**PE 22:6_22:6**

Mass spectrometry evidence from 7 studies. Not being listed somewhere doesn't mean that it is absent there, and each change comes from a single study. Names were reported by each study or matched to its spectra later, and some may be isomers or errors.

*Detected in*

• heart (Mus musculus) | 2 studies
• kidney marrow (Danio rerio) | 1 study
• liver (Mus musculus) | 1 study
• brain (Mus musculus) | 1 study
• eye (Mus musculus) | 1 study
• retina (Mus musculus) | 1 study

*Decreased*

• brain hemisphere of postnatal day 1 C57BL/6J mice; Hpdl knockout vs wild type: 1.5× (n=5)
• heart tissue of mice; two-hit HFpEF (high-fat diet + L-NAME) vs control: 2.7× (n=3)
• retinas of C57BL/6J mouse pups; oxygen-induced retinopathy vs normal development, postnatal day 17: 1.7× (n=6)